Phytic acid

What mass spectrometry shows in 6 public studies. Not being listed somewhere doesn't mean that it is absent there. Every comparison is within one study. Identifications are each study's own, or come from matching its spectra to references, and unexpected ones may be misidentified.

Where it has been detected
* cecal contents (Mus musculus); 2 studies
* taproot (Beta vulgaris); 1 study
* seed (Medicago truncatula); 1 study
* leaf (Nicotiana tabacum); 1 study
* glandular trichome (Solanum habrochaites); 1 study
* glandular trichome (Solanum lycopersicum); 1 study

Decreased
* 120 d storage at 12 °C vs at harvest — taproots of greenhouse-grown sugarbeet (Beta vulgaris) plants — 3.6-fold (n=6)
* storage at 12 °C vs 5 °C, both for 120 d — taproots of greenhouse-grown sugarbeet (Beta vulgaris) plants — 6.2-fold (n=6)